# GABA (entries 1 to 205 of 411)

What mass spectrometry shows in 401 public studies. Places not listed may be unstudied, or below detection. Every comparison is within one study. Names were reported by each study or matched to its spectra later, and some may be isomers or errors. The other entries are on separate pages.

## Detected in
  feces (Homo sapiens) — 33 studies
  feces (Mus musculus) — 26 studies
  liver (Mus musculus) — 19 studies
  brain (Mus musculus) — 9 studies
  blood serum (Mus musculus) — 7 studies
  cultured cells (Escherichia coli) — 6 studies
  cecal contents (Mus musculus) — 6 studies
  rumen fluid (Bos taurus) — 5 studies
  colon contents (Mus musculus) — 5 studies
  head (Drosophila melanogaster) — 4 studies
  cecal contents (Gallus gallus) — 4 studies
  blood plasma (Homo sapiens) — 4 studies
  heart (Mus musculus) — 4 studies
  hippocampus (Mus musculus) — 4 studies
  leaf (Arabidopsis thaliana) — 3 studies
  root (Arabidopsis thaliana) — 3 studies
  larva (Danio rerio) — 3 studies
  cerebral cortex (Mus musculus) — 3 studies
  intestinal contents (Mus musculus) — 3 studies
  cecal contents (Rattus norvegicus) — 3 studies
  tuber (Solanum tuberosum) — 3 studies
  shoot (Arabidopsis thaliana) — 2 studies
  mycelium (Aspergillus fumigatus) — 2 studies
  feces (Bos taurus) — 2 studies
  leaf (Camellia sinensis) — 2 studies
  cultured cells (Candida albicans) — 2 studies
  cultured cells (Candida glabrata) — 2 studies
  intestinal contents (Cyprinus carpio) — 2 studies
  liver (Homo sapiens) — 2 studies
  urine (Homo sapiens) — 2 studies
  cultured cells (Komagataella phaffii) — 2 studies
  shoot (Lotus japonicus) — 2 studies
  colon (Mus musculus) — 2 studies
  kidney (Mus musculus) — 2 studies
  leaf (Nicotiana tabacum) — 2 studies
  liver (Oncorhynchus mykiss) — 2 studies
  seed (Oryza sativa) — 2 studies
  cultured cells (Pseudomonas putida) — 2 studies
  feces (Rattus norvegicus) — 2 studies
  kidney (Rattus norvegicus) — 2 studies
  cultured cells (Saccharomyces cerevisiae) — 2 studies
  fruit (Solanum lycopersicum) — 2 studies
  cultured cells (Staphylococcus aureus) — 2 studies
  mycelium (Acrophialophora levis) — 1 study
  salivary gland (Aedes aegypti) — 1 study
  skin (Ahaetulla prasina) — 1 study
  cultured cells (Alexandrium pacificum) — 1 study
  cultured cells (Alexandrium sp.) — 1 study
  leaf (Amaranthus caudatus) — 1 study
  leaf (Amaranthus cruentus) — 1 study
  leaf (Amaranthus hypochondriacus) — 1 study
  jejunal contents (Anas platyrhynchos) — 1 study
  larva (Anisakis simplex) — 1 study
  hindgut (Apis mellifera) — 1 study
  leaf (Arabidopsis lyrata) — 1 study
  seedling (Arabidopsis thaliana) — 1 study
  cell suspension culture (Arabidopsis thaliana) — 1 study
  aerial parts (Arabidopsis thaliana) — 1 study
  leaf (Arabidopsis thaliana with Pseudomonas syringae) — 1 study
  root (Arachis hypogaea) — 1 study
  shoot (Arachis hypogaea) — 1 study
  conidia (Aspergillus nidulans) — 1 study
  fruiting body (Auricularia heimuer) — 1 study
  grain (Avena sativa) — 1 study
  coelomic fluid (Azumapecten farreri) — 1 study
  taproot (Beta vulgaris) — 1 study
  brain (Bombus terrestris) — 1 study
  hemolymph (Bombus terrestris) — 1 study
  midgut (Bombyx mori) — 1 study
  whole larva (Bombyx mori) — 1 study
  rumen fluid (Bos grunniens) — 1 study
  jejunal contents (Bos taurus) — 1 study
  rectal contents (Bos taurus) — 1 study
  leaf (Camelina sativa) — 1 study
  tea infusion (Camellia sinensis) — 1 study
  blood plasma (Capra hircus) — 1 study
  rectal contents (Capra hircus) — 1 study
  feces (Capra hircus) — 1 study
  ovary (Capra hircus) — 1 study
  uterus (Capra hircus) — 1 study
  cultured cells (Chaetoceros affinis) — 1 study
  seed (Chenopodium quinoa) — 1 study
  leaf (Chimonobambusa quadrangularis) — 1 study
  cultured cells (Chlamydomonas reinhardtii) — 1 study
  Vero cells (Chlorocebus aethiops) — 1 study
  cultured cells (Chromochloris zofingiensis) — 1 study
  fruit pith (Citrus reticulata) — 1 study
  sperm (Crassostrea gigas) — 1 study
  oocytes (Crassostrea gigas) — 1 study
  needle (Cryptomeria fortunei) — 1 study
  leaf (Cucumis sativus) — 1 study
  hypocotyl (Cucurbita moschata) — 1 study
  root (Cucurbita pepo) — 1 study
  xylem (Dalbergia odorifera) — 1 study
  larva (Danio rerio with Streptococcus pneumoniae) — 1 study
  cultured cells (Ditylum sp.) — 1 study
  whole body (Drosophila melanogaster) — 1 study
  hemolymph (Drosophila melanogaster) — 1 study
  muscle (Drosophila melanogaster) — 1 study
  liver (Eleutheronema tetradactylum) — 1 study
  brain (Eleutheronema tetradactylum) — 1 study
  intestine (Eleutheronema tetradactylum) — 1 study
  hepatopancreas (Eriocheir sinensis) — 1 study
  cultured cells (Euglena gracilis) — 1 study
  root (Fragaria x ananassa) — 1 study
  blood serum (Gallus gallus) — 1 study
  feces (Gallus gallus) — 1 study
  liver (Gallus gallus) — 1 study
  fruit peel (Garcinia mangostana) — 1 study
  fruit flesh (Garcinia mangostana) — 1 study
  tuber (Gastrodia elata with Heyndrickxia coagulans) — 1 study
  cultured cells (Gephyrocapsa oceanica) — 1 study
  leaf (Ginkgo biloba) — 1 study
  mycelium (Glomerella cingulata) — 1 study
  hypocotyl (Glycine max with Rhizoctonia solani) — 1 study
  root (Glycine max) — 1 study
  tempeh (Glycine max with Rhizopus sp.) — 1 study
  leaf (Glycine soja) — 1 study
  root (Glycine soja) — 1 study
  saliva (Homo sapiens) — 1 study
  blood serum (Homo sapiens) — 1 study
  NCI-H2452 cells (Homo sapiens) — 1 study
  iPSC-derived neural cells (Homo sapiens) — 1 study
  vagina (Homo sapiens) — 1 study
  brain organoids (Homo sapiens) — 1 study
  colostrum (Homo sapiens) — 1 study
  diabetic foot ulcer (Homo sapiens with Staphylococcus aureus) — 1 study
  cerebrospinal fluid (Homo sapiens) — 1 study
  CD14+ monocytes (Homo sapiens) — 1 study
  pluripotent stem cells (Homo sapiens) — 1 study
  definitive endoderm (Homo sapiens) — 1 study
  biliary organoids (Homo sapiens) — 1 study
  PC-3M cells (Homo sapiens) — 1 study
  Calu-3 cells (Homo sapiens) — 1 study
  HepaRG cells (Homo sapiens) — 1 study
  oropharynx (Homo sapiens) — 1 study
  uterine fluid (Homo sapiens) — 1 study
  SCC13 cells (Homo sapiens) — 1 study
  HSC-3 cells (Homo sapiens) — 1 study
  neuroepithelial stem cells (Homo sapiens) — 1 study
  Jurkat cells (Homo sapiens) — 1 study
  MOLT-16 cells (Homo sapiens) — 1 study
  ascending aorta (Homo sapiens) — 1 study
  Panc 10.05 cells (Homo sapiens) — 1 study
  leaf (Hordeum vulgare) — 1 study
  grain (Hordeum vulgare) — 1 study
  flower (Kalanchoe fedtschenkoi) — 1 study
  shoot tip (Kalanchoe fedtschenkoi) — 1 study
  root tip (Kalanchoe fedtschenkoi) — 1 study
  stem (Kalanchoe fedtschenkoi) — 1 study
  leaf (Kandelia obovata) — 1 study
  mycelium (Kitasatospora aureofaciens) — 1 study
  cultured cells (Klebsiella pneumoniae) — 1 study
  shoot (Lavandula angustifolia) — 1 study
  promastigotes (Leishmania lainsoni) — 1 study
  axenic amastigotes (Leishmania lainsoni) — 1 study
  whole plant (Lemna aequinoctialis) — 1 study
  aerial parts (Limoniastrum monopetalum) — 1 study
  shoot (Lotus burttii) — 1 study
  shoot (Lotus corniculatus) — 1 study
  shoot (Lotus creticus) — 1 study
  shoot (Lotus filicaulis) — 1 study
  shoot (Lotus tenuis) — 1 study
  shoot (Lotus uliginosus) — 1 study
  bud (Lycium barbarum) — 1 study
  forewing (Lycorma delicatula) — 1 study
  anterior insular cortex (Macaca fascicularis) — 1 study
  parietal cortex (Macaca fascicularis) — 1 study
  primary visual cortex (Macaca fascicularis) — 1 study
  hepatopancreas (Macrobrachium nipponense) — 1 study
  feces (Manis javanica with Manis pentadactyla) — 1 study
  root (Medicago sativa) — 1 study
  seed (Medicago truncatula) — 1 study
  cultured cells (Microchloropsis gaditana) — 1 study
  glioblastoma (Mus musculus) — 1 study
  duodenal contents (Mus musculus) — 1 study
  jejunal contents (Mus musculus) — 1 study
  ileal contents (Mus musculus) — 1 study
  lung (Mus musculus with Aspergillus fumigatus) — 1 study
  brown adipocytes (Mus musculus) — 1 study
  bone marrow-derived dendritic cells (Mus musculus) — 1 study
  femur (Mus musculus) — 1 study
  hepatocellular carcinoma (Mus musculus) — 1 study
  feces (Mus musculus with Rhizopus microsporus) — 1 study
  jejunum (Mus musculus) — 1 study
  medial prefrontal cortex (Mus musculus) — 1 study
  BV-2 cells (Mus musculus) — 1 study
  tumor-associated macrophages (Mus musculus) — 1 study
  feces (Mus musculus with Saccharomyces boulardii) — 1 study
  left ventricle (Mus musculus) — 1 study
  colorectal tumor (Mus musculus) — 1 study
  blood plasma (Mus musculus) — 1 study
  lung (Mus musculus) — 1 study
  liver tumor (Mus musculus) — 1 study
  J2 macrophages (Mus musculus) — 1 study
  J2 macrophages (Mus musculus with Cowpox virus) — 1 study
  intestinal contents (Mus musculus with Escherichia coli) — 1 study
  stomach (Mus musculus) — 1 study
  forebrain (Mus musculus with Toxoplasma gondii) — 1 study
  embryonic stem cells (Mus musculus) — 1 study
  B cells (Mus musculus) — 1 study
  entorhinal cortex (Mus musculus) — 1 study
  primary visual cortex (Mus musculus) — 1 study
  embryonic fibroblasts (Mus musculus) — 1 study
  induced renal tubular epithelial cells (Mus musculus) — 1 study